**Heat stress and the mouse liver metabolome (positive-mode LC-MS)**

Kunming mice were exposed to 39 °C for 10 hours daily over 7 days, while controls stayed at 22 °C, and both groups received saline by gavage. In this model, heat exposure raised serum transaminases and depleted liver glycogen. Fasted livers were analysed by untargeted reverse-phase LC-MS/MS in positive ion mode.

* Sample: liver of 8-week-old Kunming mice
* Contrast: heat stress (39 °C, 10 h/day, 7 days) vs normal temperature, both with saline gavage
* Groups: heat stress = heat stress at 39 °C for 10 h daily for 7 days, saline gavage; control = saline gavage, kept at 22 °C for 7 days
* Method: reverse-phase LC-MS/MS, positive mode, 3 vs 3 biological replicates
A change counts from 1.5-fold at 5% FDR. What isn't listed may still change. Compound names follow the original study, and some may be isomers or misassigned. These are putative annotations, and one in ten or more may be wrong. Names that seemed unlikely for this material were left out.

Of 119 compounds tested, 6 were higher and 15 lower in “heat stress” than in “control”.

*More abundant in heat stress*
* 5'-Methylthioadenosine  3.3x, 3/3 agree
* Adenosine  3x, 3/3 agree
* S-Adenosylmethionine  2.5x, 3/3 agree
* CAR 18:1  1.9x, 3/3 agree
* CAR 20:4  1.7x, 3/3 agree
* Pantothenic acid  1.6x, 3/3 agree

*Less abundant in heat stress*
* Glutathione disulfide  5.8x, 3/3 agree
* Cysteine-glutathione disulfide  5.1x, 3/3 agree
* Ribulose 5-phosphate  5x, 3/3 agree
* Saccharopine  4.6x, 3/3 agree
* ADP-ribose  3.8x, 3/3 agree
* Gly-Phe  3.8x, 3/3 agree
* Ala-Ile  3.3x, 3/3 agree
* Val-Phe  3.1x, 3/3 agree
* NAD+  3x, 3/3 agree
* Xanthurenic acid  2.7x, 3/3 agree
* UDP-N-acetylglucosamine  2.3x, 3/3 agree
* CMP  2.2x, 3/3 agree
* Gly-Pro  1.8x, 3/3 agree
* AMP  1.8x, 3/3 agree
* GMP  1.8x, 3/3 agree

Heat-stressed livers had more S-adenosylmethionine, 5'-methylthioadenosine and adenosine, and less glutathione disulfide, cysteine-glutathione disulfide, NAD+ and ADP-ribose. Several short dipeptides were also lower.